C-Glycosyltryptophan

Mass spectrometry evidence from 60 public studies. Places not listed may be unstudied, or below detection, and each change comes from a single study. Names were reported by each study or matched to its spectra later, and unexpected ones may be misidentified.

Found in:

- blood plasma (Homo sapiens) | 13 studies
- blood serum (Homo sapiens) | 7 studies
- blood serum (Mus musculus) | 7 studies
- liver (Mus musculus) | 4 studies
- urine (Homo sapiens) | 3 studies
- breast milk (Homo sapiens) | 2 studies
- gastrocnemius muscle (Mus musculus) | 2 studies
- blood plasma (Mus musculus) | 2 studies
- quadriceps muscle (Mus musculus) | 2 studies
- brain (Mus musculus) | 2 studies
- HEK293 cells (Homo sapiens) | 1 study
- saliva (Homo sapiens) | 1 study
- colostrum (Homo sapiens) | 1 study
- bronchial epithelial lining fluid (Homo sapiens) | 1 study
- sputum (Homo sapiens) | 1 study
- feces (Homo sapiens) | 1 study
- skin (Homo sapiens) | 1 study
- patient-derived xenograft tumor (Homo sapiens with Mus musculus) | 1 study
- breast tumor (Homo sapiens) | 1 study
- meconium (Homo sapiens) | 1 study
- leukocytes (Homo sapiens) | 1 study
- glioblastoma xenograft (Homo sapiens with Mus musculus) | 1 study
- pancreas (Homo sapiens) | 1 study
- Panc 10.05 cells (Homo sapiens) | 1 study
- ISE6 cells (Ixodes scapularis) | 1 study
- ISE6 cells (Ixodes scapularis with Anaplasma phagocytophilum) | 1 study
- ISE6 cells (Ixodes scapularis with Borrelia burgdorferi) | 1 study
- ISE6 cells (Ixodes scapularis with Rickettsia buchneri) | 1 study
- MSIE cells (Mus musculus) | 1 study
- lung (Mus musculus) | 1 study
- lens (Mus musculus) | 1 study
- lens fiber cells (Mus musculus) | 1 study
- epididymal white adipose tissue (Mus musculus) | 1 study
- skeletal muscle (Mus musculus) | 1 study
- visceral white adipose tissue (Mus musculus) | 1 study
- prostate (Mus musculus) | 1 study
- placenta (Mus musculus) | 1 study
- fetal serum (Mus musculus) | 1 study
- cerebral cortex (Mus musculus) | 1 study
- embryonic fibroblasts (Mus musculus) | 1 study
- striatum (Mus musculus) | 1 study
- heart (Mus musculus) | 1 study
- blood serum (Rattus norvegicus) | 1 study
- blood serum (Sus scrofa) | 1 study
- heart (Sus scrofa) | 1 study

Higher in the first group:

- transplant recipients at acute GVHD onset vs healthy sibling donors, in human EDTA blood plasma from adults in HLA-identical sibling stem cell transplant pairs: 1.5-fold (n=26)
- ERRα knockout vs wild type, in hearts of 15-week-old male FVB mice: 1.5-fold (n=8)
- ErbB2 knock-in plus ERRα knockout vs wild type, in hearts of 15-week-old male FVB mice: 2.1-fold (n=8)
- PDAC tumor vs non-tumor pancreatic tissue, in pancreatic tissue from patients with pancreatic ductal adenocarcinoma: 2.2-fold (n=33)
- acute wound edge day 7 vs unwounded skin, in skin biopsies from the lower leg of older human adults: 1.5-fold (n=13)
- chronic venous ulcer edge vs unwounded skin, in skin biopsies from the lower leg of older human adults: 3.8-fold (n=9)

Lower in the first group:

- postnatal day 56 vs postnatal day 21, vehicle-treated, in mid-brain segment including basal ganglia of C57BL/6 mice: 1.6-fold (n=6)
- Pkm2 knockout (4-hydroxytamoxifen-induced Cre-ER) vs wild type, in immortalized mouse embryonic fibroblasts (Pkm2 floxed, Cre-ER): 2.1-fold (n=4)
- second vs first sampling time point (about 3 weeks later), in flash-frozen stool of human infants admitted to neonatal intensive care: 3-fold (n=16)